**TG 48:1**

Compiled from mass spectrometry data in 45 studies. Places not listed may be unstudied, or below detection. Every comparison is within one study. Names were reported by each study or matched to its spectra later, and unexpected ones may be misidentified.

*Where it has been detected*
• blood plasma (Homo sapiens) — 7 studies
• liver (Mus musculus) — 3 studies
• blood serum (Homo sapiens) — 2 studies
• young adult (Caenorhabditis elegans) — 1 study
• cultured cells (Chaetoceros tenuissimus) — 1 study
• seed (Chenopodium album) — 1 study
• seed (Chenopodium formosanum) — 1 study
• seed (Chenopodium quinoa) — 1 study
• cultured cells (Emiliania huxleyi) — 1 study
• blood plasma (Gadus morhua) — 1 study
• cultured cells (Gephyrocapsa oceanica) — 1 study
• blood (Homo sapiens) — 1 study
• Huh7 cells (Homo sapiens) — 1 study
• aortic valve (Homo sapiens) — 1 study
• HEK293T cells (Homo sapiens) — 1 study
• skeletal muscle (Homo sapiens) — 1 study
• heart left ventricle (Homo sapiens) — 1 study
• neuroblastoma PDX-derived organoid cells (Homo sapiens) — 1 study
• urine (Homo sapiens) — 1 study
• breast milk (Homo sapiens) — 1 study
• esophageal squamous cell carcinoma cells (Homo sapiens) — 1 study
• OVCAR-8 cells (Homo sapiens) — 1 study
• monocyte-derived macrophages (Homo sapiens with Mycobacterium tuberculosis) — 1 study
• embryonic fibroblasts (Mus musculus) — 1 study
• gastrocnemius muscle (Mus musculus) — 1 study
• C2C12 cells (Mus musculus) — 1 study
• heart (Mus musculus) — 1 study
• inner ear (Mus musculus) — 1 study
• blood plasma (Mus musculus) — 1 study
• brown adipose tissue (Mus musculus) — 1 study
• bone marrow-derived megakaryocytes (Mus musculus) — 1 study
• alveolar macrophages (Mus musculus) — 1 study
• ovary (Mytilus edulis) — 1 study
• testis (Mytilus edulis) — 1 study
• left ventricle (Papio anubis) — 1 study
• cultured cells (Saccharomyces cerevisiae) — 1 study
• cultured cells (Schizosaccharomyces pombe) — 1 study
• leaf (Solanum lycopersicum) — 1 study
• fruit pericarp (Solanum lycopersicum) — 1 study
• berry (Vitis vinifera) — 1 study
• ocean water column (microbial community) — 1 study

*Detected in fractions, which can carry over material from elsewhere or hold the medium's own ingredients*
• adult, cuticle surface (Drosophila melanogaster) — 1 study
• liver, microsomes (Gadus morhua) — 1 study
• Huh7 cells, Golgi apparatus (Homo sapiens) — 1 study
• skin surface, fingerprint residue (Homo sapiens) — 1 study
• blood plasma, very-low-density lipoproteins (Homo sapiens) — 1 study
• brain, synaptic junctions (Mus musculus) — 1 study

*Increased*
• congenital lipodystrophy vs healthy controls, in fasting blood plasma from people: 2.1-fold (n=14)
• 4 h after high-carbohydrate breakfast vs fasted baseline, in blood plasma of healthy adult volunteers: 4.3-fold (n=10)
• 9 h into high-carbohydrate meal feeding vs fasted baseline, in blood plasma of healthy adult volunteers: 3.3-fold (n=9)
• day 3 vs day 1 of megakaryocyte differentiation, in megakaryocytes differentiated in culture with thrombopoietin from bone marrow cells of C57BL/6J mice: 9.3-fold (n=3)
• day 7 vs day 1 of megakaryocyte differentiation, in megakaryocytes differentiated in culture with thrombopoietin from bone marrow cells of C57BL/6J mice: 12-fold (n=3)
• hepatocyte PGC-1α4 overexpression vs Alb-Cre control, females on MASLD diet, in liver of female mice fed a high-fat, high-fructose, cholesterol-rich diet: 2.6-fold (n=10)
• day 7 thrombopoietin culture vs freshly isolated day 0, in megakaryocytes from bone marrow of C57BL/6J mice: 6.6-fold (n=3)

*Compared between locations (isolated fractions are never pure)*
• ovary vs testis, in Mytilus edulis: 5.9-fold higher (n=43)